**Cholesterol and cardiolipin levels in CHO DXB11 parental cells**

DXB11 (also known as DUKX-B11) is a Chinese hamster ovary line deficient in dihydrofolate reductase, often used as a host for methotrexate-amplified expression. The cells were grown in suspension in medium with 8 mM glutamine, hypoxanthine-thymidine, glycine and folic acid. Cholesterol and cardiolipins were quantified by reversed-phase LC-MS.

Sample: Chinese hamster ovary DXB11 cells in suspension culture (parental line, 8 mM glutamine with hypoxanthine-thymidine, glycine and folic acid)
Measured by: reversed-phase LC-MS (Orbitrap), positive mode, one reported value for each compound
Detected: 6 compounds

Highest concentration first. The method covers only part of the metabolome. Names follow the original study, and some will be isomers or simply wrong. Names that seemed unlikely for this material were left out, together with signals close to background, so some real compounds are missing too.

rank,metabolite
1,Cholesterol
2,CL 68:4
3,CL 70:4
4,CL 68:3
5,CL 66:4
6,CL 72:4

This is a two-class targeted panel, not a full lipidome. Among cardiolipins, CL 68:4 and CL 70:4 are the most prominent, and a 66-carbon species was also detected.